Targeted plasma metabolite time course in Chinchilla rabbits after intravenous Nitroproston or saline

Nitroproston is an experimental drug that joins natural prostaglandin E2 to nitric oxide-donating nitrate groups, developed for asthma and obstructive bronchitis. Rabbits received either the drug (0.25 mg/kg) or the same volume of saline into the marginal ear vein, and plasma was drawn repeatedly over the following hour. A targeted triple-quadrupole panel measured adrenal steroids, purines and their breakdown products, and several amino acids.

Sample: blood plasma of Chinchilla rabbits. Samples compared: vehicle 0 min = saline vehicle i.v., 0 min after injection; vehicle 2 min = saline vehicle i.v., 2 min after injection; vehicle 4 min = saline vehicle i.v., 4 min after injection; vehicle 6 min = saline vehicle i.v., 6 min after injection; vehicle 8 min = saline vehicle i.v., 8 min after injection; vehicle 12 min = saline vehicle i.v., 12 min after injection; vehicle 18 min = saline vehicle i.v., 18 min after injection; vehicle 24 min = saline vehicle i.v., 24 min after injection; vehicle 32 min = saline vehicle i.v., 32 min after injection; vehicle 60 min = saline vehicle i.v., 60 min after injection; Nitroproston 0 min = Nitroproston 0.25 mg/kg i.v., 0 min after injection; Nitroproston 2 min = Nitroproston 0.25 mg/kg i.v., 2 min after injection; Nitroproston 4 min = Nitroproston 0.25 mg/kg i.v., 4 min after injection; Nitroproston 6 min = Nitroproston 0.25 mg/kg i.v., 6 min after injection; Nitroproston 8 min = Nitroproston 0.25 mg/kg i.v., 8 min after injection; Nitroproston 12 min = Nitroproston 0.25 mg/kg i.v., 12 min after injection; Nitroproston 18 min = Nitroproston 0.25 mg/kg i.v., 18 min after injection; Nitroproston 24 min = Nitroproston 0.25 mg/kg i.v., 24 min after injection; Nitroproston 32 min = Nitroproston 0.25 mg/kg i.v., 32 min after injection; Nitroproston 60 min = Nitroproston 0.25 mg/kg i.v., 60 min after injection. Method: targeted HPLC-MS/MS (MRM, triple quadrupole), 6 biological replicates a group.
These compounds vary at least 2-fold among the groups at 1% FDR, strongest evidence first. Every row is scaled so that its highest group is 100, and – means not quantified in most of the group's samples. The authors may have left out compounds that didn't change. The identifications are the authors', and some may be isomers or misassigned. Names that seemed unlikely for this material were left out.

name	vehicle 0 min	vehicle 2 min	vehicle 4 min	vehicle 6 min	vehicle 8 min	vehicle 12 min	vehicle 18 min	vehicle 24 min	vehicle 32 min	vehicle 60 min	Nitroproston 0 min	Nitroproston 2 min	Nitroproston 4 min	Nitroproston 6 min	Nitroproston 8 min	Nitroproston 12 min	Nitroproston 18 min	Nitroproston 24 min	Nitroproston 32 min	Nitroproston 60 min
Deoxycorticosterone	<1	2	1	1	1	<1	<1	1	2	<1	<1	2	5	5	8	14	13	35	74	100
Cortisol	1	13	15	11	19	10	8	11	16	2	14	21	34	42	47	56	60	74	80	100
Guanosine	36	74	100	74	73	69	63	70	63	54	33	6	6	5	6	4	6	6	5	3
Inosine	38	81	100	81	82	66	58	82	53	61	32	5	18	5	16	9	16	25	24	9
21-Deoxycortisol	5	5	6	8	7	6	6	8	8	3	5	10	11	16	21	34	39	63	69	100
Guanine	98	77	95	79	93	78	100	59	72	80	71	71	30	13	13	29	19	20	16	9
Uric acid	20	28	16	24	16	37	26	26	25	23	23	51	40	40	52	63	76	73	100	84
Cortisone	25	25	21	19	26	25	18	18	18	12	32	34	44	35	38	42	45	58	54	100
Aspartic acid	16	24	23	25	17	10	12	19	13	23	16	36	70	100	93	68	44	65	57	39
Serine	40	35	27	33	35	33	34	33	31	45	37	49	66	64	79	94	96	100	68	72
Adenine	66	80	100	69	68	56	62	79	75	42	26	12	15	14	17	30	25	46	32	28
Xanthurenic acid	71	98	83	74	73	78	75	69	86	100	84	64	54	51	55	46	47	56	57	56

Deoxycorticosterone, 21-deoxycortisol, cortisol and cortisone climb steadily in drug-treated rabbits and peak at 60 minutes, while staying low throughout the saline series. Guanosine, inosine and adenine are highest in the saline samples and drop within minutes of the drug. Plasma nucleoside levels are sensitive to blood handling and release from red cells, and they also drift in the saline series, so their timing should be read with some caution.